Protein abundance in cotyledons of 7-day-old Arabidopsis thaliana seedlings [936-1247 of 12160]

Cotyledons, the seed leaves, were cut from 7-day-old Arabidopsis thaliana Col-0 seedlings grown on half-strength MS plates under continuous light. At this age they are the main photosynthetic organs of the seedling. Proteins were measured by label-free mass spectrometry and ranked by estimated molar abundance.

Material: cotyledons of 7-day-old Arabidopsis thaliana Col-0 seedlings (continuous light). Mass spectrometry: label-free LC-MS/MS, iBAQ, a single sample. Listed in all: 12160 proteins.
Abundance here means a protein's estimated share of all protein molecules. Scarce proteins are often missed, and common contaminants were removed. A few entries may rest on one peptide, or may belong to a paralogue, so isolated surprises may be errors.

gene	name	amount (%)
AT3G23700		0.017
PAB4	Polyadenylate-binding protein 4	0.017
At4g05090	Putative 3'(2'),5'-bisphosphate nucleotidase, mitochondrial	0.017
At4g15545	Uncharacterized protein At4g15545	0.017
At4g31480	Coatomer subunit beta-1	0.017
RAD52-2	DNA repair RAD52-like protein 2, chloroplastic	0.017
CLC2	Clathrin light chain 2	0.017
CGR2	Probable pectin methylesterase CGR2	0.017
PGM48	Plastoglobule-localized metallopeptidase 48, chloroplastic	0.017
PPD3	PsbP domain-containing protein 3, chloroplastic	0.017
NTF2A	Nuclear transport factor 2A	0.017
FKBP15-1	Peptidyl-prolyl cis-trans isomerase FKBP15-1	0.017
RBP45C	Polyadenylate-binding protein RBP45C	0.017
CAO	Signal recognition particle 43 kDa protein, chloroplastic	0.016
RGP2	UDP-arabinopyranose mutase 2	0.016
NCL	Sodium/calcium exchanger NCL	0.016
RPL13AA	Large ribosomal subunit protein uL13z	0.016
DIT2-1	Dicarboxylate transporter 2.1, chloroplastic	0.016
PDH-E1 BETA	Pyruvate dehydrogenase E1 component subunit beta-2, chloroplastic	0.016
PSAT1	Phosphoserine aminotransferase 1, chloroplastic	0.016
DIM	Delta(24)-sterol reductase	0.016
STR1	Thiosulfate/3-mercaptopyruvate sulfurtransferase 1, mitochondrial	0.016
IMPA2	Importin subunit alpha-2	0.016
At4g38220	N-acyl-aliphatic-L-amino acid amidohydrolase	0.016
BGLU44	Beta-glucosidase 44	0.016
At1g08110	Lactoylglutathione lyase	0.016
PGIC	Glucose-6-phosphate isomerase, cytosolic	0.016
GDI2	Guanosine nucleotide diphosphate dissociation inhibitor 2	0.016
GPX6	Probable phospholipid hydroperoxide glutathione peroxidase 6, mitochondrial	0.016
OTC	Ornithine transcarbamylase, chloroplastic	0.016
At1g54860	(thale cress) hypothetical protein	0.016
BOLA4	Protein BOLA4, chloroplastic/mitochondrial	0.016
AIP1-2	Actin-interacting protein 1-2	0.016
ADK2	Adenosine kinase 2	0.016
RPS12C	Small ribosomal subunit protein eS12y	0.016
At5g08530	NADH dehydrogenase [ubiquinone] flavoprotein 1, mitochondrial	0.016
At1g62020	Coatomer subunit alpha-1	0.016
EMB86	Alanine--tRNA ligase, chloroplastic/mitochondrial	0.016
PEX11D	Peroxisomal membrane protein 11D	0.016
FKBP19	Peptidyl-prolyl cis-trans isomerase FKBP19, chloroplastic	0.016
ABCG36	ABC transporter G family member 36	0.016
ISPD	2-C-methyl-D-erythritol 4-phosphate cytidylyltransferase, chloroplastic	0.016
PNSB5	Photosynthetic NDH subunit of subcomplex B 5, chloroplastic	0.016
emb2734		0.016
IBI1	Aspartate--tRNA ligase 2, cytoplasmic	0.016
MLP28	MLP-like protein 28	0.016
PBG1	Proteasome subunit beta type-4	0.016
RPL18	Large ribosomal subunit protein uL18c	0.016
RPL14A	Large ribosomal subunit protein eL14z	0.016
rpoA	DNA-directed RNA polymerase subunit alpha	0.016
CCT4	T-complex protein 1 subunit delta	0.016
CCT2	T-complex protein 1 subunit beta	0.016
At3g55410	2-oxoglutarate dehydrogenase, E1 subunit-like protein	0.015
At1g73110	Ribulose bisphosphate carboxylase/oxygenase activase, chloroplastic	0.015
VHA-H	V-type proton ATPase subunit H	0.015
ATHX	Thioredoxin X, chloroplastic	0.015
YCF37		0.015
At1g49750	At1g49750	0.015
DCD	Bifunctional D-cysteine desulfhydrase/1-aminocyclopropane-1-carboxylate deaminase, mitochondrial	0.015
RBG8	Glycine-rich RNA-binding protein 8	0.015
RPT1A	26S proteasome regulatory subunit 7 homolog A	0.015
ASE2	Amidophosphoribosyltransferase 2, chloroplastic	0.015
OEP24B	Outer envelope pore protein 24B, chloroplastic	0.015
At2g42690	Phospholipase A1-IIdelta	0.015
DJ1D	Protein DJ-1 homolog D	0.015
PSAG	Photosystem I reaction center subunit V, chloroplastic	0.015
GSTU5	Glutathione S-transferase U5	0.015
FAX2	Protein FATTY ACID EXPORT 2, chloroplastic	0.015
CCT7	T-complex protein 1 subunit eta	0.015
RPL36A	Large ribosomal subunit protein eL36z	0.015
PIP2-6	Probable aquaporin PIP2-6	0.015
ACLA-3	ATP-citrate synthase alpha chain protein 3	0.015
At2g21870	Probable ATP synthase 24 kDa subunit, mitochondrial	0.015
SBT1.7	Subtilisin-like protease SBT1.7	0.015
PDF1B	Peptide deformylase 1B, chloroplastic/mitochondrial	0.015
PDF2.3	Defensin-like protein 1	0.015
SAL1	3'(2'),5'-bisphosphate nucleotidase 1	0.015
UEV1C	Ubiquitin-conjugating enzyme E2 variant 1C	0.015
UP3	Stress-response A/B barrel domain-containing protein UP3	0.015
UBA1	Ubiquitin-activating enzyme E1 1	0.015
GATB	Glutamyl-tRNA(Gln) amidotransferase subunit B, chloroplastic/mitochondrial	0.015
DHQS	3-dehydroquinate synthase, chloroplastic	0.015
At5g13030	Selenoprotein O	0.015
CYN	Cyanate hydratase	0.015
APA1	Aspartic proteinase A1	0.015
At2g44050	6,7-dimethyl-8-ribityllumazine synthase, chloroplastic	0.015
RPL29	Large ribosomal subunit protein uL29c	0.015
IPMS2	2-isopropylmalate synthase 2, chloroplastic	0.015
ABCI7	Protein ABCI7, chloroplastic	0.015
IAR4	Pyruvate dehydrogenase E1 component subunit alpha-2, mitochondrial	0.015
PUMP1	Mitochondrial uncoupling protein 1	0.015
RPL34B	Large ribosomal subunit protein eL34y	0.015
TIF3B1	Eukaryotic translation initiation factor 3 subunit B	0.015
At1g63660	GMP synthase [glutamine-hydrolyzing]	0.015
CXE12	Probable carboxylesterase 12	0.015
FKBP62	Peptidyl-prolyl cis-trans isomerase FKBP62	0.015
FTSZ1	Cell division protein FtsZ homolog 1, chloroplastic	0.015
MDAR2	Monodehydroascorbate reductase 2	0.015
SPDSYN2	Spermidine synthase 2	0.015
UCRY	Cytochrome b-c1 complex subunit 10, mitochondrial	0.015
PHB3	Prohibitin-3, mitochondrial	0.015
At1g71480	Nuclear transport factor 2 (NTF2) family protein	0.015
SMD1B	Small nuclear ribonucleoprotein SmD1b	0.015
At4g17560	Large ribosomal subunit protein bL19cz	0.015
VEP1	3-oxo-Delta(4,5)-steroid 5-beta-reductase	0.015
At2g20690	Riboflavin synthase	0.015
At2g45300	3-phosphoshikimate 1-carboxyvinyltransferase, chloroplastic	0.015
ARL8A	ADP-ribosylation factor-like protein 8a	0.015
PDCB1	PLASMODESMATA CALLOSE-BINDING PROTEIN 1	0.014
At5g55070	Dihydrolipoyllysine-residue succinyltransferase component of 2-oxoglutarate dehydrogenase complex 1, mitochondrial	0.014
At3g11710	Lysine--tRNA ligase, cytoplasmic	0.014
CBR2	NADH-cytochrome b5 reductase-like protein	0.014
GDPDL3	Glycerophosphodiester phosphodiesterase GDPDL3	0.014
AT3G52500		0.014
NMT2	Phosphoethanolamine N-methyltransferase 2	0.014
RPT3	26S proteasome regulatory subunit 6B homolog	0.014
CSY4	Citrate synthase 4, mitochondrial	0.014
RPS12A	Small ribosomal subunit protein eS12z	0.014
At5g24460	Uncharacterized protein	0.014
At1g18070	T10F20.8 protein	0.014
At3g20790	NAD(P)-binding Rossmann-fold superfamily protein	0.014
TL20.3	Thylakoid lumenal protein TL20.3, chloroplastic	0.014
PRS4	Ribose-phosphate pyrophosphokinase 4	0.014
ABCI8	Iron-sulfur cluster assembly SufBD family protein ABCI8, chloroplastic	0.014
Y3IP1	Ycf3-interacting protein 1, chloroplastic	0.014
LEC	Lectin-like protein LEC	0.014
GAMMACA3	Gamma carbonic anhydrase 3, mitochondrial	0.014
At2g20360	NADH dehydrogenase [ubiquinone] 1 alpha subcomplex subunit 9, mitochondrial	0.014
RH3	DEAD-box ATP-dependent RNA helicase 3, chloroplastic	0.014
PNP1	Polyribonucleotide nucleotidyltransferase 1, chloroplastic	0.014
GAMMACAL1	Gamma carbonic anhydrase-like 1, mitochondrial	0.014
IMPA1	Importin subunit alpha-1	0.014
At4g21620	(thale cress) hypothetical protein	0.014
TIF3C1	Eukaryotic translation initiation factor 3 subunit C	0.014
SOX	Sulfite oxidase	0.014
At3g17930	DAC	0.014
RAF1.2	Rubisco accumulation factor 1.2, chloroplastic	0.014
ASP3	Aspartate aminotransferase 3, chloroplastic	0.014
GSTF2	Glutathione S-transferase F2	0.014
HSP70-9	Heat shock 70 kDa protein 9, mitochondrial	0.014
At2g05830	Methylthioribose-1-phosphate isomerase	0.014
CBSX3	CBS domain-containing protein CBSX3, mitochondrial	0.014
FTRA2	Ferredoxin-thioredoxin reductase subunit A2, chloroplastic	0.014
RPN6	26S proteasome non-ATPase regulatory subunit 11 homolog	0.014
AIM1	Peroxisomal fatty acid beta-oxidation multifunctional protein AIM1	0.014
GC1	Epimerase family protein SDR39U1 homolog, chloroplastic	0.014
KEA1	K(+) efflux antiporter 1, chloroplastic	0.014
AT1G74910		0.014
RICE1	Protein RISC-INTERACTING CLEARING 3'-5' EXORIBONUCLEASE 1	0.014
At4g34450	Coatomer subunit gamma	0.014
CORI3	Cystine lyase CORI3	0.014
ERF1-2	Eukaryotic peptide chain release factor subunit 1-2	0.014
At5g35970	AT5G35970 protein	0.014
At2g17340	Damage-control phosphatase At2g17340	0.014
FDC2	Ferredoxin C 2, chloroplastic	0.014
ALDH3F1	Aldehyde dehydrogenase family 3 member F1	0.014
MSRB1	Peptide methionine sulfoxide reductase B1, chloroplastic	0.014
CYP26-2	Peptidyl-prolyl cis-trans isomerase CYP26-2, chloroplastic	0.014
CYP706A6		0.014
At5g42100	Glucan endo-1,3-beta-glucosidase 10	0.014
ndhJ	NAD(P)H-quinone oxidoreductase subunit J, chloroplastic	0.014
At2g17695	UPF0548 protein At2g17695	0.014
SDH1-1	Succinate dehydrogenase [ubiquinone] flavoprotein subunit 1, mitochondrial	0.014
At5g40450	Uncharacterized protein At5g40450	0.014
CER2	Protein ECERIFERUM 2	0.013
At1g01170	(thale cress) hypothetical protein	0.013
JAL35	Jacalin-related lectin 35	0.013
CYP19-3	Peptidyl-prolyl cis-trans isomerase CYP19-3	0.013
RPT5B	26S proteasome regulatory subunit 6A homolog B	0.013
RPS7B	Small ribosomal subunit protein eS7y	0.013
At2g21960	Expressed protein	0.013
At4g23895	AT4G23895 protein	0.013
ABCE2	ABC transporter E family member 2	0.013
P2	NADP-dependent alkenal double bond reductase P2	0.013
ATSEH		0.013
CCT8	T-complex protein 1 subunit theta	0.013
SYNC1	Asparagine--tRNA ligase, cytoplasmic 1	0.013
UGT78D1	Flavonol-3-O-rhamnosyltransferase	0.013
IMPL1	Phosphatase IMPL1, chloroplastic	0.013
GLUTRBP	Glutamyl-tRNA reductase-binding protein, chloroplastic	0.013
FAB2	Stearoyl-[acyl-carrier-protein] 9-desaturase 7, chloroplastic	0.013
At5g08650	Translation factor GUF1 homolog, chloroplastic	0.013
At5g42765	Uncharacterized protein	0.013
At3g52300	ATP synthase subunit d, mitochondrial	0.013
APT1	Adenine phosphoribosyltransferase 1, chloroplastic	0.013
GASA1	Gibberellin-regulated protein 1	0.013
HISN8	Histidinol dehydrogenase, chloroplastic	0.013
At1g75280	Isoflavone reductase homolog P3	0.013
At1g01800	NAD(P)-binding Rossmann-fold superfamily protein	0.013
RABE1C	Ras-related protein RABE1c	0.013
RPN10	26S proteasome non-ATPase regulatory subunit 4 homolog	0.013
TSA1	Tryptophan synthase alpha chain, chloroplastic	0.013
ndhF	NAD(P)H-quinone oxidoreductase subunit 5, chloroplastic	0.013
GRF1	14-3-3-like protein GF14 chi	0.013
NOP56		0.013
RPS10B	Small ribosomal subunit protein eS10y	0.013
OOP	Organellar oligopeptidase A, chloroplastic/mitochondrial	0.013
SUFE1	SufE-like protein 1, chloroplastic/mitochondrial	0.013
PCNA	Proliferating cellular nuclear antigen 1	0.013
At1g12010	1-aminocyclopropane-1-carboxylate oxidase 3	0.013
KCR1	Very-long-chain 3-oxoacyl-CoA reductase 1	0.013
At4g27700	Rhodanese-like domain-containing protein 14, chloroplastic	0.013
TIF4A-2	Eukaryotic initiation factor 4A-2	0.013
CAP1	Cyclase-associated protein 1	0.013
CAM6	Calmodulin-6	0.013
VTC4	Inositol-phosphate phosphatase	0.013
FLA1	Fasciclin-like arabinogalactan protein 1	0.013
At4g29120	Probable 3-hydroxyisobutyrate dehydrogenase-like 1, mitochondrial	0.013
rps14	Small ribosomal subunit protein uS14c	0.013
rpl20	Large ribosomal subunit protein bL20c	0.013
At5g17000	2-alkenal reductase [NAD(P)(+)]	0.013
PAP13	Probable plastid-lipid-associated protein 13, chloroplastic	0.013
PAB8	Polyadenylate-binding protein 8	0.013
KAB1	Probable voltage-gated potassium channel subunit beta	0.013
PAA2	Proteasome subunit alpha type-6-B	0.013
At5g43830	DUF3700 domain-containing protein	0.013
SDR1	(+)-neomenthol dehydrogenase	0.013
SBP1	Selenium-binding protein 1	0.013
TSN1	Ribonuclease TUDOR 1	0.013
At5g07030	Peptidase A1 domain-containing protein	0.013
PAC1	Proteasome subunit alpha type-4-A	0.013
At4g02580	NADH dehydrogenase [ubiquinone] flavoprotein 2, mitochondrial	0.013
At1g56580	(thale cress) hypothetical protein	0.013
FAD6	Omega-6 fatty acid desaturase, chloroplastic	0.013
At5g35170	Adenylate kinase 5, chloroplastic	0.013
SDH6	Succinate dehydrogenase subunit 6, mitochondrial	0.013
EMB1467	NADH dehydrogenase [ubiquinone] iron-sulfur protein 1, mitochondrial	0.013
GRXC4	Glutaredoxin-C4	0.013
REC1	Protein REDUCED CHLOROPLAST COVERAGE 1	0.013
HSP70-10	Heat shock 70 kDa protein 10, mitochondrial	0.013
PPD6	PsbP domain-containing protein 6, chloroplastic	0.013
FAX3	Protein FATTY ACID EXPORT 3, chloroplastic	0.013
FIB1	rRNA 2'-O-methyltransferase fibrillarin 1	0.013
RPL34A	Large ribosomal subunit protein eL34z	0.013
SCP2	Sterol carrier protein 2	0.013
AT3G07480		0.013
AT3G48720		0.013
NAGK	Acetylglutamate kinase, chloroplastic	0.013
At1g73230	Nascent polypeptide-associated complex subunit beta	0.013
VDAC4	Mitochondrial outer membrane protein porin 4	0.013
BGLU26	Beta-glucosidase 26, peroxisomal	0.013
PPD5	PsbP domain-containing protein 5, chloroplastic	0.013
GRF3	14-3-3-like protein GF14 psi	0.012
ndhA	NAD(P)H-quinone oxidoreductase subunit 1, chloroplastic	0.012
OPR1	12-oxophytodienoate reductase 1	0.012
At5g05010	Coatomer subunit delta	0.012
RPL13AB	Large ribosomal subunit protein uL13y	0.012
AIR12	Auxin-induced in root cultures protein 12	0.012
NAP1;2	Nucleosome assembly protein 1;2	0.012
APM1	Aminopeptidase M1	0.012
RAD23D	Ubiquitin receptor RAD23d	0.012
PBE1	Proteasome subunit beta type-5-A	0.012
At5g10920	Argininosuccinate lyase, chloroplastic	0.012
At2g44640	Expressed protein	0.012
At2g40660	Nucleic acid-binding, OB-fold-like protein	0.012
OVA3	Glutamate--tRNA ligase, chloroplastic/mitochondrial	0.012
GAL1	Galactokinase	0.012
At1g77710	Ubiquitin-fold modifier 1	0.012
FUM1	Fumarate hydratase 1, mitochondrial	0.012
PP2A8	Protein PHLOEM PROTEIN 2-LIKE A8	0.012
At3g56290	GATA-type transcription activator N-terminal domain-containing protein	0.012
ACT1		0.012
AT4G16450		0.012
SMT2	24-methylenesterol C-methyltransferase 2	0.012
RAD23C	Ubiquitin receptor RAD23c	0.012
At2g39855	Uncharacterized protein	0.012
AHASS1	Acetolactate synthase small subunit 1, chloroplastic	0.012
SDH2-1	Succinate dehydrogenase [ubiquinone] iron-sulfur subunit 1, mitochondrial	0.012
IPS1	Inositol-3-phosphate synthase isozyme 1	0.012
ECR	Very-long-chain enoyl-CoA reductase	0.012
At3g15110	At3g15110	0.012
DAPB1	4-hydroxy-tetrahydrodipicolinate reductase 1, chloroplastic	0.012
ALEU	Thiol protease aleurain	0.012
FTSZ2-1	Cell division protein FtsZ homolog 2-1, chloroplastic	0.012
PBC1	Proteasome subunit beta type-3-A	0.012
At2g35040	MGS-like domain-containing protein	0.012
THRRS	Threonine--tRNA ligase, mitochondrial 1	0.012
RPN1A	26S proteasome non-ATPase regulatory subunit 2 homolog A	0.012
At1g43560	Thioredoxin Y2, chloroplastic	0.012
GRF10	14-3-3-like protein GF14 epsilon	0.012
AT4G20760		0.012
At5g56260	Putative 4-hydroxy-4-methyl-2-oxoglutarate aldolase 3	0.012
At1g10590	At1g10590/F20B24_1	0.012
TIF3A1	Eukaryotic translation initiation factor 3 subunit A	0.012
At3g59840	Allyl alcohol dehydrogenase-like protein	0.012
EMB1027	Arginine--tRNA ligase, chloroplastic/mitochondrial	0.012
GSTU17	Glutathione S-transferase U17	0.012
CBSX2	CBS domain-containing protein CBSX2, chloroplastic	0.012
At3g29185	Uncharacterized protein At3g29185	0.012
At4g28440	Uncharacterized protein At4g28440	0.012
TMN9	Transmembrane 9 superfamily member 9	0.012
NSP1	Thiohydroximate-O-sulfate sulfur/sulfate-lyase (nitrile-forming) NSP1	0.012
PPD4	PsbP domain-containing protein 4, chloroplastic	0.012
TSB2	Tryptophan synthase beta chain 2, chloroplastic	0.012
At5g11770	NADH dehydrogenase [ubiquinone] iron-sulfur protein 7, mitochondrial	0.012
RABD2B	Ras-related protein RABD2b	0.012
SMT1	Cycloartenol-C-24-methyltransferase	0.012
COX6B-1	Cytochrome c oxidase subunit 6b-1	0.012
LHCA5	Photosystem I chlorophyll a/b-binding protein 5, chloroplastic	0.012
VHA-d2	V-type proton ATPase subunit d2	0.012
AT5G14030		0.012
RIC7		0.012
At3g59980	(thale cress) hypothetical protein	0.012
At3g05900	Uncharacterized protein	0.012
LHCA6	Photosystem I chlorophyll a/b-binding protein 6, chloroplastic	0.012
At5g24690	Uncharacterized protein At5g24690	0.012
CXE5	Probable carboxylesterase 5	0.012
TOC159	Translocase of chloroplast 159, chloroplastic	0.012
COX5B-2	Cytochrome c oxidase subunit 5b-2, mitochondrial	0.012
HCF164	Thioredoxin-like protein HCF164, chloroplastic	0.012
MENB	1,4-dihydroxy-2-naphthoyl-CoA synthase, peroxisomal	0.011
At2g21620	(thale cress) hypothetical protein	0.011